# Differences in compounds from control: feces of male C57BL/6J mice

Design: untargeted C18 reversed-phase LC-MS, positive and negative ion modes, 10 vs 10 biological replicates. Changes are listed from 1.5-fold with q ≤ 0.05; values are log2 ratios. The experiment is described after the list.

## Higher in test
Compound	Log2 fold change	Replicates agreeing	q
Descladinose azithromycin	+10.3	10/10	6e-07
Xanthosine	+5.3	10/10	0.006
Guanosine	+4.3	10/10	0.002
Glutaminylglutamic acid	+3.4	10/10	0.002
N-Acetylasparagine	+3.0	10/10	0.002
Protocatechuic acid	+2.9	10/10	0.002
Inosine	+2.8	10/10	0.02
Gly-His	+2.7	10/10	0.002
Uridine	+2.2	10/10	0.02
N6,N6,N6-Trimethyllysine	+1.7	10/10	0.002
Pseudouridine	+1.5	10/10	0.05
N-Acetylphenylalanine	+1.4	10/10	0.002
N-Acetyltryptophan	+1.4	10/10	0.002
LPS 18:0	+1.4	10/10	0.04

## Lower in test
Name	Log2 fold change	Replicates agreeing	q
LPE 14:0	-5.5	10/10	0.009
2-Hydroxyisocaproic acid	-4.8	10/10	0.0004
2-Hydroxy-3-methylbutyric acid	-3.0	10/10	0.003
Cytosine	-2.8	10/10	0.005
Ursodeoxycholic acid	-2.7	10/10	0.002
Kynurenic acid	-2.2	10/10	0.03
Malic acid	-1.9	10/10	0.02
Phe-Pro	-1.9	10/10	0.004
Deoxycholic acid	-1.6	10/10	0.03
Lumichrome	-1.5	10/10	0.04
Val-Pro	-1.4	10/10	0.03
Deoxycarnitine	-1.2	10/10	0.03
Thr-Pro	-1.2	10/10	0.03
Ala-Pro	-1.1	10/10	0.03
Ile-Pro	-1.0	10/10	0.03

The two groups: azithromycin exposure vs no antibiotic. Male C57BL/6J mice were exposed to azithromycin or left untreated, and their feces were profiled by untargeted reversed-phase LC–MS. Azithromycin is a macrolide antibiotic that inhibits bacterial protein synthesis at the 50S ribosomal subunit and can substantially reshape the gut microbiota. Many fecal metabolites are produced or consumed by gut bacteria, so changes can reflect loss of microbial activity as well as host effects.

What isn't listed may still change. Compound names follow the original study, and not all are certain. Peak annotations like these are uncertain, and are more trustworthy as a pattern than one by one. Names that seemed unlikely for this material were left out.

The drug metabolite descladinose azithromycin is the largest increase, confirming exposure. Nucleosides such as xanthosine, guanosine, inosine and uridine rise, while microbial products fall, including 2-hydroxyisocaproic acid and the secondary bile acid deoxycholic acid. This pattern is consistent with reduced bacterial metabolism in the gut.